== Metabolite changes from NAT16 overexpression in wild-type human HAP1 cells ==

NAT16, named histidine acetyltransferase (HisAT) by this study, transfers the acetyl group of acetyl-CoA onto the alpha-amino group of histidine to form N-acetylhistidine, a metabolite found in human blood; this overturned an earlier report that the human enzyme was inactive towards histidine. Wild-type HAP1 cells were given a V5-tagged NAT16 by PiggyBac transposition, and a single overexpressing clone was compared with a mock clone that lacked the construct. Metabolites were extracted from cell pellets and measured by reversed-phase LC-MS.

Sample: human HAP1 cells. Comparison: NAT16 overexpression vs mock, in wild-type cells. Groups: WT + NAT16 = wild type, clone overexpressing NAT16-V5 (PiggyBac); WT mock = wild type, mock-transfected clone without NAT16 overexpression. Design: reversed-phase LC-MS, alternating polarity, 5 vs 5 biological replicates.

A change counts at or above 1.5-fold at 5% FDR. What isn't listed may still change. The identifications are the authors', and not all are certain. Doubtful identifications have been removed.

Of 68 compounds compared, 5 were higher and 2 lower in “WT + NAT16” than in “WT mock”.

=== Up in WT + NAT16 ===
  N-Acetylhistidine  510×, 5/5 agree
  N6-Acetyllysine  11×, 5/5 agree
  CAR 3:0  1.8×, 5/5 agree
  CAR 4:0;OH  1.8×, 5/5 agree
  3-Hydroxyisovalerylcarnitine  1.6×, 5/5 agree

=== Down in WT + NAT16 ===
  2-Oxoglutaric acid  1.9×, 5/5 agree
  Thiamine  1.5×, 5/5 agree

N-Acetylhistidine, the direct product of NAT16, rises about 500-fold, and acetyllysine also increases. The assay does not reliably tell alpha- from epsilon-acetyllysine. Each group is a single clone, so the smaller shifts in acylcarnitines, 2-oxoglutarate and thiamine may reflect clonal differences rather than NAT16 activity.